## Bound volatile aglycones in Merlot wine from deficit-irrigated versus fully irrigated vines

Merlot vines grown under a plastic cover were either fully irrigated or deficit irrigated from about 25 days after flowering until harvest, and the grapes were microvinified over two seasons. The glycosidically bound volatile fraction of the wines was isolated and its aglycones measured by GC-MS/MS. C13-norisoprenoids form from the breakdown of carotenoids in the berry.

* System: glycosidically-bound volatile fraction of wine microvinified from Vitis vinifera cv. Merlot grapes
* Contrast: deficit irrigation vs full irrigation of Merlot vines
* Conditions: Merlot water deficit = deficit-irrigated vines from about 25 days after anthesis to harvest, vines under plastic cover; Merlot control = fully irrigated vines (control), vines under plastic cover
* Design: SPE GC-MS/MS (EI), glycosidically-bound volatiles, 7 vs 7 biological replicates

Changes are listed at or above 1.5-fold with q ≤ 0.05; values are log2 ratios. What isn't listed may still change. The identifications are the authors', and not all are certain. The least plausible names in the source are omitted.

Of 13 compounds tested, 1 was higher and none lower in “Merlot water deficit” than in “Merlot control”.

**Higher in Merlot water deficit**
{"name": "3-Oxo-alpha-ionol", "log2_ratio": "+0.6", "q": 0.002}

3-Oxo-alpha-ionol, a C13-norisoprenoid, rose about 1.5-fold with water deficit. The change is in its share of the bound fraction, not in its amount.